Title: Drought-induced changes in root metabolites of alfalfa (Medicago sativa) cultivar WL168

Roots of the drought-resistant alfalfa cultivar WL168 were compared between well-watered seedlings and seedlings left unwatered for 7 days. The droughted soil was at 12-15% relative water content, against 70-80% for the controls. Metabolites were profiled by untargeted reverse-phase UPLC-QTOF mass spectrometry in positive ion mode.

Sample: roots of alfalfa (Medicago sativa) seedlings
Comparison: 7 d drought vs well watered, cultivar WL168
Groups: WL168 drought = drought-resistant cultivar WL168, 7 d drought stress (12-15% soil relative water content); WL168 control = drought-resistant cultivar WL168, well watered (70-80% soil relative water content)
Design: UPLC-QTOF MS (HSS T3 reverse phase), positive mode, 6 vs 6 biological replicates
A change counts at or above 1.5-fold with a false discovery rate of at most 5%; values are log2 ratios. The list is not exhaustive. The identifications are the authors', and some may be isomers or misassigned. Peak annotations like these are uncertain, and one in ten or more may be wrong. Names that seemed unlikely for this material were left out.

Of 25 compounds compared, 3 were higher and 7 lower in “WL168 drought” than in “WL168 control”.

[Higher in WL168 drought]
Pipecolic acid: +2.7, 6/6 agree; Ononin: +1.2, 6/6 agree; Hypoxanthine: +0.8, 6/6 agree.

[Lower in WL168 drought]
LPE 18:2: -2.8, 6/6 agree; Liquiritigenin: -2.1, 6/6 agree; Coumestrol: -2.0, 6/6 agree; Vanillic acid: -1.1, 6/6 agree; LPC 18:3: -1.1, 6/6 agree; Formononetin 7-O-(6-O-malonyl-beta-glucoside): -0.8, 6/6 agree; Isoleucine: -0.8, 6/6 agree.

Pipecolic acid rises under drought, as do ononin and hypoxanthine. Several other phenylpropanoid-derived compounds fall, among them liquiritigenin, coumestrol, vanillic acid and formononetin malonylglucoside. The lysophospholipid LPE 18:2 shows the largest decrease.